FA 20:2

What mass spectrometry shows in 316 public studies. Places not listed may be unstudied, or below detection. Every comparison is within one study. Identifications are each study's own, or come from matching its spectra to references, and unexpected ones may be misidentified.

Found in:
* blood plasma (Homo sapiens): 25 studies
* blood serum (Homo sapiens): 25 studies
* feces (Mus musculus): 24 studies
* blood serum (Mus musculus): 24 studies
* liver (Mus musculus): 19 studies
* feces (Homo sapiens): 14 studies
* heart (Mus musculus): 8 studies
* cecal contents (Gallus gallus): 6 studies
* cecal contents (Mus musculus): 5 studies
* blood plasma (Mus musculus): 5 studies
* gastrocnemius muscle (Mus musculus): 4 studies
* liver (Rattus norvegicus): 4 studies
* blood plasma (Bos taurus): 3 studies
* colon contents (Mus musculus): 3 studies
* brain (Mus musculus): 3 studies
* blood serum (Rattus norvegicus): 3 studies
* blood serum (Sus scrofa): 3 studies
* blood serum (Bos taurus): 2 studies
* intestinal contents (Cyprinus carpio): 2 studies
* head (Drosophila melanogaster): 2 studies
* blood serum (Gallus gallus): 2 studies
* HCT116 cells (Homo sapiens): 2 studies
* saliva (Homo sapiens): 2 studies
* MDA-MB-231 cells (Homo sapiens): 2 studies
* breast milk (Homo sapiens): 2 studies
* bone marrow-derived dendritic cells (Mus musculus): 2 studies
* embryonic fibroblasts (Mus musculus): 2 studies
* hippocampus (Mus musculus): 2 studies
* tumor-associated macrophages (Mus musculus): 2 studies
* colon (Mus musculus): 2 studies
* cerebral cortex (Mus musculus): 2 studies
* cecal content (Rattus norvegicus): 2 studies
* skin (Ahaetulla prasina): 1 study
* seed (Amaranthus caudatus): 1 study
* seed (Amaranthus cruentus): 1 study
* seed (Amaranthus hypochondriacus): 1 study
* skin (Anas platyrhynchos): 1 study
* larva (Anisakis simplex): 1 study
* whole body (Anopheles coluzzii with Plasmodium falciparum): 1 study
* seed (Arabidopsis thaliana): 1 study
* liver (Bos grunniens): 1 study
* jejunum (Bos grunniens): 1 study
* jejunum (Bos grunniens with Escherichia coli): 1 study
* jejunum (Bos grunniens with Escherichia coli with Pediococcus pentosaceus): 1 study
* feces (Bos taurus): 1 study
* rectal contents (Bos taurus): 1 study
* colostrum (Bos taurus): 1 study
* rumen fluid (Bos taurus): 1 study
* ovary (Canis lupus familiaris): 1 study
* blood serum (Canis lupus familiaris): 1 study
* blood plasma (Canis lupus familiaris): 1 study
* rectal contents (Capra hircus): 1 study
* blood serum (Capra hircus): 1 study
* ovary (Capra hircus): 1 study
* uterus (Capra hircus): 1 study
* feces (Cervus elaphus): 1 study
* sperm (Crassostrea gigas): 1 study
* oocytes (Crassostrea gigas): 1 study
* CHO cells (Cricetulus griseus): 1 study
* hindgut (Cyprinus carpio): 1 study
* hindgut (Cyprinus carpio with Aeromonas hydrophila): 1 study
* larva (Danio rerio): 1 study
* kidney marrow (Danio rerio): 1 study
* whole body (Drosophila melanogaster): 1 study
* liver (Eleutheronema tetradactylum): 1 study
* intestine (Eleutheronema tetradactylum): 1 study
* epidermis (Epinephelus fuscoguttatus x Epinephelus lanceolatus): 1 study
* hepatopancreas (Eriocheir sinensis): 1 study
* feces (Felis catus): 1 study
* lung (Gallus gallus): 1 study
* lung (Gallus gallus with Avian orthoavulavirus 1): 1 study
* ileal contents (Gallus gallus): 1 study
* cecum (Gallus gallus): 1 study
* liver (Gallus gallus): 1 study
* subcutaneous adipose tissue (Gallus gallus domesticus): 1 study
* HEK293 cells (Homo sapiens): 1 study
* blood (Homo sapiens): 1 study
* liver (Homo sapiens): 1 study
* HL-60 cells (Homo sapiens): 1 study
* colorectal tumor (Homo sapiens): 1 study
* nasal lavage fluid (Homo sapiens): 1 study
* HEK293T cells (Homo sapiens): 1 study
* vagina (Homo sapiens): 1 study
* skeletal muscle (Homo sapiens): 1 study
* heart left ventricle (Homo sapiens): 1 study
* colostrum (Homo sapiens): 1 study
* HK-2 cells (Homo sapiens): 1 study
* diabetic foot ulcer (Homo sapiens with Staphylococcus aureus): 1 study
* AGS cells (Homo sapiens): 1 study
* colon (Homo sapiens): 1 study
* NCI-H460 cells (Homo sapiens): 1 study
* HEC-1-B cells (Homo sapiens): 1 study
* left atrial appendage (Homo sapiens): 1 study
* tear fluid (Homo sapiens): 1 study
* skin fibroblasts (Homo sapiens): 1 study
* platelets (Homo sapiens): 1 study
* N/TERT-1 cells (Homo sapiens): 1 study
* 786-O xenograft tumor (Homo sapiens with Mus musculus): 1 study
* biliary organoids (Homo sapiens): 1 study
* Hep3B cells (Homo sapiens): 1 study
* AGS cells (Homo sapiens with Helicobacter pylori): 1 study
* AGS cells (Homo sapiens with Helicobacter pylori with Latilactobacillus sakei): 1 study
* A2780/DDP cells (Homo sapiens): 1 study
* Ramos cells (Homo sapiens): 1 study
* PC-3M cells (Homo sapiens): 1 study
* lung (Homo sapiens): 1 study
* patient-derived xenograft tumor (Homo sapiens with Mus musculus): 1 study
* breast tumor (Homo sapiens): 1 study
* meconium (Homo sapiens): 1 study
* uterine fluid (Homo sapiens): 1 study
* MCF-7 cells (Homo sapiens): 1 study
* activated T cells (Homo sapiens): 1 study
* esophageal squamous cell carcinoma cells (Homo sapiens): 1 study
* glioblastoma xenograft (Homo sapiens with Mus musculus): 1 study
* regulatory T cells (Homo sapiens): 1 study
* colorectum (Homo sapiens): 1 study
* PANC-1 cells (Homo sapiens): 1 study
* SW1990 cells (Homo sapiens): 1 study
* anterior insular cortex (Macaca fascicularis): 1 study
* parietal cortex (Macaca fascicularis): 1 study
* primary visual cortex (Macaca fascicularis): 1 study
* colon (Macaca fascicularis): 1 study
* feces (Manis javanica with Manis pentadactyla): 1 study
* seed (Medicago truncatula): 1 study
* glioblastoma (Mus musculus): 1 study
* chondrocytes (Mus musculus): 1 study
* ileal contents (Mus musculus): 1 study
* enthesis interstitial fluid (Mus musculus): 1 study
* femur (Mus musculus): 1 study
* heart left ventricle (Mus musculus): 1 study
* feces (Mus musculus with Rhizopus microsporus): 1 study
* bone marrow-derived osteoclasts (Mus musculus): 1 study
* RAW264.7 cells (Mus musculus): 1 study
* jejunum (Mus musculus): 1 study
* medial prefrontal cortex (Mus musculus): 1 study
* BV-2 cells (Mus musculus): 1 study
* intestinal contents (Mus musculus): 1 study
* frontal lobe (Mus musculus): 1 study
* skin wound (Mus musculus): 1 study
* feces (Mus musculus with Limosilactobacillus fermentum): 1 study
* skin (Mus musculus): 1 study
* tear fluid (Mus musculus): 1 study
* KPC cells (Mus musculus): 1 study
* MSIE cells (Mus musculus): 1 study
* MC3T3-E1 cells (Mus musculus): 1 study
* C2C12 cells (Mus musculus): 1 study
* hepatocytes (Mus musculus): 1 study
* liver tumor (Mus musculus): 1 study
* lung (Mus musculus): 1 study
* brown adipocytes (Mus musculus): 1 study
* gut contents (Mus musculus): 1 study
* stomach (Mus musculus): 1 study
* inner ear (Mus musculus): 1 study
* NIH-3T3 cells (Mus musculus): 1 study
* lens fiber cells (Mus musculus): 1 study
* embryonic stem cells (Mus musculus): 1 study
* placenta (Mus musculus): 1 study
* fetal serum (Mus musculus): 1 study
* brown adipose tissue (Mus musculus): 1 study
* kidney (Mus musculus): 1 study
* bone marrow-derived macrophages (Mus musculus): 1 study
* retina (Mus musculus): 1 study
* striatum (Mus musculus): 1 study
* quadriceps muscle (Mus musculus): 1 study
* bone marrow stromal cells (Mus musculus): 1 study
* bone marrow monocytes (Mus musculus): 1 study
* abdominal aorta (Oryctolagus cuniculus): 1 study
* grain (Oryza sativa): 1 study
* blood plasma (Ovis aries): 1 study
* gill (Penaeus vannamei): 1 study
* blood plasma (Rattus norvegicus): 1 study
* colon (Rattus norvegicus): 1 study
* feces (Rattus norvegicus): 1 study
* myocardium (Rattus norvegicus): 1 study
* intestinal contents (Rattus norvegicus): 1 study
* INS-1 cells (Rattus norvegicus): 1 study
* oocytes (Sus scrofa): 1 study
* blood plasma (Sus scrofa): 1 study
* feces (Sus scrofa): 1 study
* backfat (Sus scrofa): 1 study
* jejunum (Sus scrofa): 1 study
* abdominal subcutaneous adipose tissue (Sus scrofa): 1 study
* perivascular adipose tissue (Sus scrofa): 1 study
* bone marrow adipose tissue (Sus scrofa): 1 study
* mesenteric adipose tissue (Sus scrofa): 1 study
* epicardial adipose tissue (Sus scrofa): 1 study
* omental adipose tissue (Sus scrofa): 1 study
* subcutaneous adipose tissue (Sus scrofa): 1 study
* intermuscular adipose tissue (Sus scrofa): 1 study
* mammary adipose tissue (Sus scrofa): 1 study
* pericardial adipose tissue (Sus scrofa): 1 study
* perirenal adipose tissue (Sus scrofa): 1 study
* retroperitoneal adipose tissue (Sus scrofa): 1 study
* spleen-associated adipose tissue (Sus scrofa): 1 study
* heart (Sus scrofa): 1 study
* liver (Sus scrofa): 1 study

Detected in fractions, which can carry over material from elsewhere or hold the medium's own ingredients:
* Huh7 cells, Golgi apparatus (Homo sapiens): 1 study
* PANC-1 cells, culture medium (Homo sapiens): 1 study
* gastric cancer organoids, culture medium (Homo sapiens): 1 study
* U251 cells, Golgi apparatus (Homo sapiens): 1 study
* brain, Golgi apparatus (Homo sapiens): 1 study

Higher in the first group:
* transplant recipients without GvHD (day 90) vs healthy sibling donors, in EDTA blood plasma of adults: 1.5x (n=31)
* transplant recipients at acute GvHD onset vs healthy sibling donors, in EDTA blood plasma of adults: 1.6x (n=12)
* ketogenic diet vs chow, at baseline (0 h), in blood serum of mice: 1.8x (n=5)
* carbapenem-susceptible K. pneumoniae sepsis vs culture-negative sepsis, in serum of adult sepsis patients: 2.4x (n=15)
* high-dose shengxian decoction vs untreated, both with doxorubicin-induced heart failure, in blood serum of Sprague Dawley rats: 12x (n=8)
* chronic hepatitis B HBeAg-negative phase vs healthy, in human blood serum: 1.8x (n=19)
* type 2 diabetes vs healthy, in human blood serum from fasting adults: 1.8x (n=20)
* brown adipocyte-like differentiation (96 h) vs undifferentiated, wild type, in mouse C2C12 cells: 3.1x (n=3)
* podophyllotoxin vs control, in colonic feces of Sprague-Dawley rats: 10x (n=7)
* alimentary small cell lymphoma vs healthy, in feces of pet cats: 4.9x (n=11)
* wild vs captive red deer, in feces of Gansu red deer (Cervus elaphus kansuensis): 3.1x (n=6)
* black rice varieties vs red rice varieties, in mature unmilled grains of Asian rice (Oryza sativa) varieties: 8.7x (n=24)
* two-hit HFpEF (high-fat diet + L-NAME) vs control, in heart tissue of mice: 1.8x (n=3)
* modified 30% cellulose fiber diet vs regular diet, in liver of young male C57BL/6J mice: 2.4x (n=5)
* early-stage lung adenocarcinoma tumour vs paired normal adjacent tissue, in resected lung tissue from patients with early-stage lung adenocarcinoma: 1.6x (n=65)
* 2 mM butyrate (2 days) vs untreated, in immortalized mouse small intestinal epithelial (MSIE) cells: 1.7x (n=4)
* Henoch-Schonlein purpura nephritis vs healthy, in nasal lavage fluid of children: 2.3x (n=20)
* embryonic day 21 vs embryonic day 15, in skin of female Yulin black duck embryos: 2.2x (n=6)

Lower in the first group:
* nano-functionalized LGG (PDMF@LGG) vs saline, on high-choline diet, in serum of male ApoE-/- mice fed a high-choline diet: 3.1x (n=3)
* doxorubicin-induced heart failure vs healthy control, in blood serum of Sprague Dawley rats: 17x (n=8)
* Charles River (hyperparasitemia-susceptible) vs Jackson (resistant) vendor mice, in blood serum of 7-week-old female C57BL/6 mice: 1.8x (n=6)
* end-stage renal disease vs healthy, in blood serum of adults: 1.5x (n=68)
* A769662 (8 h) vs DMSO, in SV40 large T-immortalized mouse embryonic fibroblasts: 2.6x (n=3)
* antibiotic treatment vs untreated, in feces of female C57BL/6J mice: 7.2x (n=8)
* red rice varieties vs brown rice varieties, in mature unmilled grains of Asian rice (Oryza sativa) varieties: 14x (n=4)
* L4 larvae (from dolphin) vs L3 larvae (from hake), in whole larvae of the parasitic nematode Anisakis simplex: 2.6x (n=4)
* 7 days after transplantation vs before transplantation, control-diet grafts, in liver grafts of male Lewis rats used in orthotopic liver transplantation: 2.1x (n=6)
* lactating cows vs growing heifers, normal period, in rumen fluid of lactating Holstein cows vs rumen fluid of Holstein growing heifers: 2.4x (n=6)
* 27 h vs 15 h imbibition, Col seeds, in non-dormant imbibed seeds of Arabidopsis thaliana: 1.5x (n=3)